Leaf essential oil constituents across four Malaysian Piper betle variants

Betel (Piper betle) leaves are chewed for their pungency, and local growers in Malaysia recognise several variants that differ in taste and leaf colour. Essential oils were hydrodistilled from mature leaves of the 'india', 'melayu' and 'manis' variants and an unnamed variant resembling 'india', then profiled by GC-MS. Phenylpropenes such as chavicol and allylpyrocatechol, and their acetate esters, are the compounds usually linked to betel pungency.

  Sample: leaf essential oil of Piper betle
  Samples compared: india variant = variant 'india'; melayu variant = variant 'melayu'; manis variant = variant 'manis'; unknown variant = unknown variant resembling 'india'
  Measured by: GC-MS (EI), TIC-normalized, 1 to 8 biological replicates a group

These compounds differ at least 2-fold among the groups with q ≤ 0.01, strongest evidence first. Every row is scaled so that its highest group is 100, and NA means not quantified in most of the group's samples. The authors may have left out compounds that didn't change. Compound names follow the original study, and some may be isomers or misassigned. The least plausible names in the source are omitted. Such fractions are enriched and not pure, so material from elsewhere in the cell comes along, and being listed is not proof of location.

  (E)-Anethole: india variant = <1, melayu variant = 100, manis variant = <1, unknown variant = <1
  Chavicol acetate: india variant = 1, melayu variant = 100, manis variant = <1, unknown variant = <1
  alpha-Terpineol: india variant = 100, melayu variant = <1, manis variant = 74, unknown variant = 71
  beta-Elemene: india variant = 97, melayu variant = 1, manis variant = 100, unknown variant = 84
  4-Allyl-1,2-diacetoxybenzene: india variant = 100, melayu variant = 76, manis variant = 2, unknown variant = 83
  trans-beta-Ocimene: india variant = 100, melayu variant = 14, manis variant = 2, unknown variant = 14
  cis-beta-Ocimene: india variant = 100, melayu variant = 20, manis variant = 3, unknown variant = 19

Chavicol acetate and (E)-anethole peak in 'melayu' and are near zero in the other variants. The 'india' oils carry the most cis- and trans-beta-ocimene, while 'manis' has the most beta-elemene and very little 4-allyl-1,2-diacetoxybenzene. Each variant came largely from a single locality, so growing site coincides with variant, and the unknown variant is one sample.